## Lipids of lung from Beagle puppies 24 h after oral Toxocara canis infection (negative-ion LC-MS)

Specific-pathogen-free Beagle puppies, six to seven weeks old, were each given 300 embryonated Toxocara canis eggs by mouth, and lung tissue from the upper left lobe was collected 24 hours later. T. canis larvae hatch in the intestine and migrate through the liver to the lungs. Lipid extracts were analysed by reverse-phase liquid chromatography with negative-ion tandem mass spectrometry, resolving individual fatty acyl chains.

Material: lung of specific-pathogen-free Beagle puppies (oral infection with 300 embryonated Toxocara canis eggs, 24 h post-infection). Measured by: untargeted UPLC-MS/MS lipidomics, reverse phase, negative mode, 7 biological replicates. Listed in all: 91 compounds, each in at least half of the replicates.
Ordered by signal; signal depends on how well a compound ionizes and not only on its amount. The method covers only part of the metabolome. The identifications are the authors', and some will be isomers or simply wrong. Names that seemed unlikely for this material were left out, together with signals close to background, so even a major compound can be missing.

1. PC 16:0_16:0
2. PS 18:0_18:1
3. SM 42:2;O2
4. PC 16:0_18:1
5. PE 18:0_20:4
6. PC 16:0_18:0
7. PE P-16:0_20:4
8. PC 16:0_18:2
9. PC 14:0_16:0
10. PE 18:0_18:1
11. PC 18:1_18:1
12. PE P-16:0/18:1
13. PC 18:0_20:4
14. PG 16:0_16:0
15. PS 18:0_20:4
16. LPS 18:0
17. PG 16:0_18:1
18. PE P-18:0_20:4
19. PE P-18:0/18:1
20. PC 18:0_18:1
21. PC O-16:0_16:0
22. PE 16:0_18:1
23. PC 16:0_20:4
24. PC 16:0_16:1
25. PE 16:0_20:4
26. LPC 18:0
27. PA 18:0_18:1
28. LPI 18:0
29. PE 18:0_22:6
30. SM 41:1;O2
31. PE 16:0_18:2
32. LPG 16:0
33. PC O-16:0_18:1
34. FA 20:4
35. PE 18:0_18:2
36. PI 16:0_18:1
37. PI 18:0_20:3
38. PE 16:0_22:6
39. PE P-18:0/18:2
40. PI 16:0_20:4
41. PC 18:0_22:6
42. PE P-18:0_22:6
43. PG 18:0_18:1
44. GM3 42:1;O2
45. PI 18:0_18:1
46. PG 16:0_18:2
47. GM3 d34:1
48. PC O-16:0_20:4
49. LPA 18:0
50. PC 16:0_20:3
51. PE 18:0_20:3
52. PE P-16:0_22:6
53. PS 18:0_22:5
54. PS 16:0_18:1
55. PE 18:0_22:5
56. PE 18:1_18:2
57. LPI 16:0
58. PC 16:0_22:6
59. PC 18:1_20:4
60. PI 16:0_18:2
61. LPS 18:1
62. PG 18:1_18:1
63. PI 18:0_22:5
64. LPI 18:1
65. PG 16:0_16:1
66. LPC 20:4
67. PI 18:0_22:6
68. HexCer 34:1;O2
69. LPC 16:0
70. PS 18:0_22:6
71. PI 18:1_18:2
72. LPC 18:2
73. Hex2Cer 42:2;O2
74. HexCer 42:1;O2
75. HexCer 40:1;O2
76. LPC 16:1
77. PA 18:0_20:4
78. HexCer 42:2;O2
79. FA 22:5
80. Hex2Cer 42:1;O2
81. PG 18:1_18:2
82. PA 18:0_18:2
83. LPI 20:4
84. PG 34:3
85. LPC 14:0
86. LPC 20:3
87. LPA 18:1
88. LPI 18:2
89. LPC 17:0
90. LPA 16:0
91. LPC 15:0

Dipalmitoylphosphatidylcholine (PC 16:0_16:0) is the most abundant species, consistent with surfactant-rich lung tissue. PS 18:0_18:1, SM 42:2, PC 16:0_18:1 and arachidonoyl phosphatidylethanolamines rank next, and the surfactant phosphatidylglycerols PG 16:0_16:0 and PG 16:0_18:1 are also well represented.